# Testosterone sulfate

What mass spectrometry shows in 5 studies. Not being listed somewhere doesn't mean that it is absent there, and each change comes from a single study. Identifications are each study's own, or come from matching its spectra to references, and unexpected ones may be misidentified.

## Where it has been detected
blood plasma (Homo sapiens) | 2 studies
urine (Homo sapiens) | 2 studies
blood serum (Homo sapiens) | 1 study